# Polar metabolites detected by positive-mode CE-MS in human serum ultrafiltrate from hepatitis C patients and controls

Serum from people with chronic hepatitis C virus infection and liver fibrosis, and from non-infected controls, was passed through a 3 kDa cutoff filter so that only small, free-circulating polar metabolites remained. The filtrate was analysed by multisegment injection capillary electrophoresis coupled to time-of-flight mass spectrometry, which separates charged molecules by their mobility in an electric field. In positive ion mode this method mainly captures cations such as amino acids and quaternary amines.

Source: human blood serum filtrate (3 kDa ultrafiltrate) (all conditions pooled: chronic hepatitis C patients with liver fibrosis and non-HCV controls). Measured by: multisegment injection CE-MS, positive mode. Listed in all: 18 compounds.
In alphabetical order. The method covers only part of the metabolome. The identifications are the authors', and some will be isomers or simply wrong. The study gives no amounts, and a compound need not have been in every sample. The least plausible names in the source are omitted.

Alanine
Betaine
CAR 2:0
Carnitine
Choline
Creatine
Creatinine
Glutamine
Glycine
Histidine
Isoleucine
Lysine
Ornithine
Phenylalanine
Proline
Serine
Tyrosine
Valine

The list is dominated by amino acids, together with the quaternary amines choline, betaine, carnitine and acetylcarnitine (CAR 2:0) and the creatine–creatinine pair, all small cations expected in positive-mode capillary electrophoresis. Choline and histidine are in the list; both were found elevated in late-stage compared with early-stage fibrosis. Because the filtrate excludes protein-bound material, lipids and other bound species are not represented.